Seed metabolite changes between 30 and 45 days after anthesis in the vegetable faba bean TongCanXian No.7 (negative-ion LC-MS)

Seeds of the vegetable faba bean (Vicia faba) cultivar TongCanXian No.7, a type grown for fresh green seeds, were harvested at 30 and 45 days after flowering. Metabolites were profiled by untargeted reverse-phase LC-MS in negative-ion mode. Between these stages the seed shifts from filling toward maturation.

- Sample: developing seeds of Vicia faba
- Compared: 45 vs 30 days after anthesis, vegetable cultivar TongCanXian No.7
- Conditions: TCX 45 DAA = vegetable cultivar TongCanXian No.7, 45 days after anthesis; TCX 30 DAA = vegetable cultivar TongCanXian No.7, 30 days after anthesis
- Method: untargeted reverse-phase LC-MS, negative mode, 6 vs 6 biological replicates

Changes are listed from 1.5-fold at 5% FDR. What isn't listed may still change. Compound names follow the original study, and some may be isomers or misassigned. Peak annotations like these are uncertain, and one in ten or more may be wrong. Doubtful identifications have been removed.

Of 28 compounds compared, 9 were higher and 8 lower in “TCX 45 DAA” than in “TCX 30 DAA”.

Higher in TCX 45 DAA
molecule	fold	consistent replicates
Stachyose	1600x	6/6
Glu-Arg	490x	6/6
N-Acetylglutamic acid	58x	6/6
UDP-galactose	10x	6/6
Raffinose	5.3x	6/6
Gluconic acid	5.1x	6/6
Ala-Pro	3.9x	6/6
Vicine	2.7x	6/6
Glutamic acid	2x	6/6

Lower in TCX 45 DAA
metabolite	fold	consistent replicates
DOPA	33000x	6/6
Epigallocatechin	450x	6/6
PA 18:3_18:3	48x	6/6
Tyrosine	12x	6/6
Uridine	9x	6/6
PA 18:2_18:3	7.4x	6/6
L-Dopa 3'-glucoside	4.8x	6/6
PA 16:0_18:2	1.8x	6/6

Stachyose rises about 1,600-fold and raffinose about 5-fold, in line with the build-up of raffinose-family oligosaccharides in maturing legume seeds. Free DOPA falls by orders of magnitude and epigallocatechin by about 450-fold, while vicine rises modestly. Folds this large mean the compound was close to undetectable at one of the stages.